**Heart metabolites in cardiomyocyte-specific Zeb1 knockout versus floxed littermate mice**

ZEB1 is a transcription factor first known for driving epithelial-mesenchymal transition. In cardiomyocytes it works with TEAD1 to switch on metabolic genes such as the glycolytic enzyme PKM1 and the beta-oxidation enzyme ACAA2. Whole hearts from mice lacking Zeb1 only in cardiomyocytes were compared with Zeb1 fl/fl littermates by targeted HILIC LC-MS/MS in negative ion mode. The knockout mice develop progressive heart failure.

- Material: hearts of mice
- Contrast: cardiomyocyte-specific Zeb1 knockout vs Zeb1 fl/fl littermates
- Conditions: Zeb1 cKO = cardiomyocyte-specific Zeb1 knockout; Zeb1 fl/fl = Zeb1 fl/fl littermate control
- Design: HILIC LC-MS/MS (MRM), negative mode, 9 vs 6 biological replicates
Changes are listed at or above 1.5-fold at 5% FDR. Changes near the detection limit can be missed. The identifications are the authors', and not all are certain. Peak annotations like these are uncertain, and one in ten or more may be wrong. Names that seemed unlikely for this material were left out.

Of 85 compounds compared, 14 were higher and 7 lower in “Zeb1 cKO” than in “Zeb1 fl/fl”.

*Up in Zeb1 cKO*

| name | fold change |
| --- | --- |
| Fructose 1,6-bisphosphate | 15× |
| Aconitic acid | 7.4× |
| Glucose 1-phosphate | 6.5× |
| Fructose 6-phosphate | 4.9× |
| PC 16:0_20:4 | 3.1× |
| Guanine | 2.7× |
| 2'-Deoxyinosine | 2.7× |
| 3-Phosphoglyceric acid | 2.5× |
| Serine | 2.4× |
| Phosphoenolpyruvic acid | 2.1× |
| Ribose | 1.9× |
| 3-Methylhistidine | 1.9× |
| Glycine | 1.8× |

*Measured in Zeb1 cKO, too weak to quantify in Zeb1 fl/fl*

| metabolite | replicates detected |
| --- | --- |
| Glucose | 9/9 |

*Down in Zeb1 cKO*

| metabolite | fold change |
| --- | --- |
| UDP-glucose | 17× |
| UDP-galactose | 15× |
| Adenylosuccinic acid | 8.7× |
| UMP | 3.3× |
| Phosphatidylserine | 1.7× |
| 3-Hydroxyisovaleric acid | 1.7× |
| LPE 18:0 | 1.5× |

Several glycolytic intermediates upstream of pyruvate kinase are higher in knockout hearts: fructose 1,6-bisphosphate, fructose 6-phosphate, 3-phosphoglyceric acid and phosphoenolpyruvic acid. UDP-glucose and UDP-galactose are much lower. Because the knockout hearts are failing, some changes may reflect heart failure in general rather than loss of ZEB1 itself, and whole hearts also contain non-cardiomyocyte cells that keep Zeb1.